== TG 18:1_36:1 ==

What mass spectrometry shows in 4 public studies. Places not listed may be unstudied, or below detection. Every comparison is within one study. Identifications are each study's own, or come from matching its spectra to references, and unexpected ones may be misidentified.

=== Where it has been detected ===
* N/TERT-1 cells (Homo sapiens) — 1 study
* blood serum (Homo sapiens) — 1 study
* blood plasma (Homo sapiens) — 1 study
* EO771 cells (Mus musculus) — 1 study

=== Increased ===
* acute COVID-19 (at hospital admission) vs healthy controls [EDTA blood plasma of adults]: 1.7× (n=28)
* 6 months after COVID-19 hospitalization vs healthy controls [EDTA blood plasma of adults]: 1.6× (n=28)